== PC 34:1 ==

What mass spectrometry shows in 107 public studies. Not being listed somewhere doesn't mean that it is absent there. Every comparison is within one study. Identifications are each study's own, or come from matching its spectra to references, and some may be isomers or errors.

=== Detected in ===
• blood serum (Homo sapiens) — 10 studies
• blood plasma (Homo sapiens) — 9 studies
• liver (Mus musculus) — 4 studies
• blood serum (Mus musculus) — 3 studies
• heart (Mus musculus) — 3 studies
• root (Arabidopsis thaliana) — 2 studies
• shoot (Arabidopsis thaliana) — 2 studies
• blood plasma (Macaca mulatta with Plasmodium knowlesi) — 2 studies
• cultured cells (Saccharomyces cerevisiae) — 2 studies
• skin (Anas platyrhynchos) — 1 study
• whole body (Anopheles coluzzii with Plasmodium falciparum) — 1 study
• embryo (Anopheles gambiae) — 1 study
• seed (Arabidopsis thaliana) — 1 study
• seedling (Arabidopsis thaliana) — 1 study
• wing (Bombyx mori) — 1 study
• mammary epithelial cells (Bos taurus) — 1 study
• young adult (Caenorhabditis elegans) — 1 study
• adult (Caenorhabditis elegans) — 1 study
• copepodite (Calanus helgolandicus with Calanus finmarchicus) — 1 study
• lung (Canis lupus familiaris) — 1 study
• lung (Canis lupus familiaris with Toxocara canis) — 1 study
• seed (Chenopodium album) — 1 study
• seed (Chenopodium formosanum) — 1 study
• seed (Chenopodium quinoa) — 1 study
• whole adult fly (Drosophila melanogaster) — 1 study
• hepatopancreas (Eriocheir sinensis) — 1 study
• blood plasma (Gadus morhua) — 1 study
• peripheral blood mononuclear cells (Homo sapiens) — 1 study
• foreskin fibroblasts (Homo sapiens) — 1 study
• Huh7 cells (Homo sapiens) — 1 study
• carotid atherosclerotic plaque (Homo sapiens) — 1 study
• iPSC-derived neural cells (Homo sapiens) — 1 study
• skeletal muscle (Homo sapiens) — 1 study
• heart left ventricle (Homo sapiens) — 1 study
• breast cancer cell lines (Homo sapiens) — 1 study
• neuroblastoma PDX-derived organoid cells (Homo sapiens) — 1 study
• HCT116 cells (Homo sapiens) — 1 study
• colon (Homo sapiens) — 1 study
• urine (Homo sapiens) — 1 study
• breast milk (Homo sapiens) — 1 study
• colorectal cancer organoids (Homo sapiens) — 1 study
• cerebrospinal fluid (Homo sapiens) — 1 study
• cerebrospinal fluid (Homo sapiens with Trypanosoma brucei) — 1 study
• HEK293 cells (Homo sapiens) — 1 study
• THP-1 macrophages (Homo sapiens) — 1 study
• esophageal squamous cell carcinoma cells (Homo sapiens) — 1 study
• brain organoids (Homo sapiens) — 1 study
• OVCAR-8 cells (Homo sapiens) — 1 study
• corpus callosum (Homo sapiens) — 1 study
• monocyte-derived macrophages (Homo sapiens with Mycobacterium tuberculosis) — 1 study
• promastigotes (Leishmania donovani) — 1 study
• blood plasma (Macaca fascicularis with Plasmodium knowlesi) — 1 study
• bone marrow plasma (Macaca fascicularis with Plasmodium knowlesi) — 1 study
• blood plasma (Macaca mulatta with Plasmodium coatneyi) — 1 study
• bone marrow plasma (Macaca mulatta with Plasmodium knowlesi) — 1 study
• hepatopancreas (Macrobrachium rosenbergii) — 1 study
• gastrocnemius muscle (Mus musculus) — 1 study
• spleen B cells (Mus musculus) — 1 study
• blood plasma (Mus musculus) — 1 study
• tear fluid (Mus musculus) — 1 study
• C2C12 cells (Mus musculus) — 1 study
• hepatocytes (Mus musculus) — 1 study
• colorectal tumor (Mus musculus) — 1 study
• feces (Mus musculus) — 1 study
• colonic contents (Mus musculus) — 1 study
• brain (Mus musculus) — 1 study
• inner ear (Mus musculus) — 1 study
• CD8-positive T cells (Mus musculus) — 1 study
• brown adipose tissue (Mus musculus) — 1 study
• trigeminal nerve (Mus musculus) — 1 study
• cerebral cortex (Mus musculus) — 1 study
• colon contents (Mus musculus) — 1 study
• colon contents (Mus musculus with Trichinella spiralis) — 1 study
• ovary (Mytilus edulis) — 1 study
• testis (Mytilus edulis) — 1 study
• longissimus dorsi muscle (Ovis aries) — 1 study
• skeletal muscle satellite cells (Ovis aries) — 1 study
• blood plasma (Rattus norvegicus) — 1 study
• liver (Rattus norvegicus) — 1 study
• cultured cells (Schizosaccharomyces pombe) — 1 study
• intestinal contents (Siniperca chuatsi) — 1 study
• leaf (Solanum lycopersicum) — 1 study
• fruit pericarp (Solanum lycopersicum) — 1 study
• tuber (Solanum tuberosum) — 1 study
• blood serum (Sus scrofa) — 1 study
• bloodstream form (Trypanosoma brucei) — 1 study
• leaf (Zea mays) — 1 study
• ocean water column (microbial community) — 1 study

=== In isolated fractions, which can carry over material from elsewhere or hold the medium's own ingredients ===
• liver, microsomes (Gadus morhua) — 1 study
• blood plasma, very-low-density lipoproteins (Homo sapiens) — 1 study
• bone marrow, blood plasma (Macaca mulatta with Plasmodium knowlesi) — 1 study
• BV-2 cells, culture medium (Mus musculus) — 1 study
• hepatocytes, lipid droplets (Mus musculus) — 1 study
• SK-N-SH cells, virions (Tick-borne encephalitis virus with Homo sapiens) — 1 study